== PG 16:0_18:2 ==

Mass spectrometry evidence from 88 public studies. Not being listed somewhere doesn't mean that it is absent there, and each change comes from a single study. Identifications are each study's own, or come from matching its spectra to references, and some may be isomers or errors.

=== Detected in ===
- liver (Mus musculus)	11 studies
- heart (Mus musculus)	9 studies
- feces (Mus musculus)	3 studies
- cultured cells (Candida albicans)	2 studies
- A549 cells (Homo sapiens)	2 studies
- gastrocnemius muscle (Mus musculus)	2 studies
- blood serum (Mus musculus)	2 studies
- grain (Oryza sativa)	2 studies
- leaf (Amaranthus caudatus)	1 study
- seed (Amaranthus caudatus)	1 study
- leaf (Amaranthus cruentus)	1 study
- seed (Amaranthus cruentus)	1 study
- leaf (Amaranthus hypochondriacus)	1 study
- seed (Amaranthus hypochondriacus)	1 study
- root (Arabidopsis thaliana)	1 study
- seed (Arabidopsis thaliana)	1 study
- shoot (Arabidopsis thaliana)	1 study
- rosette (Arabidopsis thaliana)	1 study
- taproot (Beta vulgaris)	1 study
- root (Brassica rapa)	1 study
- seed (Camellia weiningensis)	1 study
- ovary (Canis lupus familiaris)	1 study
- liver (Canis lupus familiaris)	1 study
- lung (Canis lupus familiaris)	1 study
- lung (Canis lupus familiaris with Toxocara canis)	1 study
- root (Fragaria x ananassa)	1 study
- mycelium (Fusarium oxysporum)	1 study
- blood serum (Homo sapiens)	1 study
- HL-60 cells (Homo sapiens)	1 study
- HEK293T cells (Homo sapiens)	1 study
- Huh7 cells (Homo sapiens)	1 study
- colostrum (Homo sapiens)	1 study
- breast cancer xenograft (Homo sapiens with Mus musculus)	1 study
- breast cancer xenograft (Homo sapiens with Mus musculus with Gallus gallus)	1 study
- feces (Homo sapiens)	1 study
- HEC-1-B cells (Homo sapiens)	1 study
- left atrial appendage (Homo sapiens)	1 study
- N/TERT-1 cells (Homo sapiens)	1 study
- A549 cells (Homo sapiens with Alphainfluenzavirus influenzae)	1 study
- kidney (Homo sapiens)	1 study
- saliva (Homo sapiens)	1 study
- urine (Homo sapiens)	1 study
- meningioma (Homo sapiens)	1 study
- in vitro-differentiated adipocytes (Homo sapiens)	1 study
- cerebral cortex (Homo sapiens)	1 study
- cultured cells (Komagataella phaffii)	1 study
- flower bud (Malus domestica)	1 study
- EO771 cells (Mus musculus)	1 study
- cecal contents (Mus musculus)	1 study
- skin wound (Mus musculus)	1 study
- 4T1 tumor (Mus musculus)	1 study
- skin (Mus musculus)	1 study
- inguinal white adipose tissue (Mus musculus)	1 study
- colon (Mus musculus)	1 study
- liver tumor (Mus musculus)	1 study
- lung (Mus musculus)	1 study
- intestinal contents (Mus musculus)	1 study
- intestinal contents (Mus musculus with Escherichia coli)	1 study
- skeletal muscle (Mus musculus)	1 study
- quadriceps muscle (Mus musculus)	1 study
- kidney (Mus musculus)	1 study
- bone marrow-derived megakaryocytes (Mus musculus)	1 study
- longissimus dorsi muscle (Ovis aries)	1 study
- liver (Rattus norvegicus)	1 study
- colon (Rattus norvegicus)	1 study
- shoot (Secale cereale)	1 study
- tuber (Solanum tuberosum)	1 study
- seed (Sorghum bicolor)	1 study
- backfat (Sus scrofa)	1 study
- liver (Sus scrofa)	1 study
- blubber (Tursiops truncatus)	1 study
- berry (Vitis vinifera)	1 study
- cultured cells (Yarrowia lipolytica)	1 study
- leaf (Zea mays)	1 study

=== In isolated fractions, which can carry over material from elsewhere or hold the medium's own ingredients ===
- flight muscle, mitochondria (Drosophila melanogaster)	1 study
- Huh7 cells, Golgi apparatus (Homo sapiens)	1 study

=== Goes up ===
- day 3 vs day 1 of megakaryocyte differentiation, in megakaryocytes differentiated in culture with thrombopoietin from bone marrow cells of C57BL/6J mice: 2.9x (n=3)
- day 7 vs day 1 of megakaryocyte differentiation, in megakaryocytes differentiated in culture with thrombopoietin from bone marrow cells of C57BL/6J mice: 1.9x (n=3)
- hd4 mutant vs wild type, in dehusked grain of Hassawi red rice (Oryza sativa): 1.8x (n=3)
- four weeks of swimming exercise vs sedentary, in heart tissue of C57BL/6J mice: 1.8x (n=5)
- glutinous cultivar GJH1 vs non-glutinous cultivar BTx623, in developing grains of Sorghum bicolor 32 days after flowering: 1.9x (n=3)

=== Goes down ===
- Newcastle disease virus infection (MOI 3, 24 h) vs mock, in human A549 lung carcinoma cells: 1.7x (n=5)
- palmitoleic acid (5 µM, 2 days) vs DMSO, in mouse EO771 breast cancer cells: 1.8x (n=3)
- ischemia-reperfusion injury (45 days) vs uninjured, young mice, in kidneys of male C57BL/6J mice: 1.9x (n=3)
- ischemia-reperfusion injury (45 days) vs uninjured, aged mice, in kidneys of male C57BL/6J mice: 3x (n=3)
- aged (12 months) vs young (8 weeks), both after ischemia-reperfusion injury, in kidneys of male C57BL/6J mice: 1.7x (n=3)
- high-fat diet vs standard diet, wild type, in liver of adult male C57BL/6J mice: 4.2x (n=5)
- high-fat diet vs standard diet, NQO1 transgenic, in liver of adult male C57BL/6J mice: 2.3x (n=5)
- folic acid supplementation vs control, in ovary of dogs: 6.4x (n=3)
- storage at 12 °C vs 5 °C, both for 40 d, in taproots of greenhouse-grown sugarbeet (Beta vulgaris) plants: 2.9x (n=6)
- storage at 12 °C vs 5 °C, both for 120 d, in taproots of greenhouse-grown sugarbeet (Beta vulgaris) plants: 2.4x (n=6)